# SM 18:2;O2/18:1

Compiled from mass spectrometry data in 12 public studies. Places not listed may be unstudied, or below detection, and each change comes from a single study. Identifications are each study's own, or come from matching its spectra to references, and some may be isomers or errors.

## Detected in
  blood plasma (Homo sapiens)  8 studies
  blood serum (Mus musculus)  2 studies
  blood (Homo sapiens)  1 study
  blood serum (Homo sapiens)  1 study
  epididymal white adipose tissue (Mus musculus)  1 study
  visceral white adipose tissue (Mus musculus)  1 study
  blood serum (Rattus norvegicus)  1 study

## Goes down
  blood serum of adult male C57BL/6J mice | high-fat diet vs standard diet, NQO1 transgenic | 1.6x (n=5)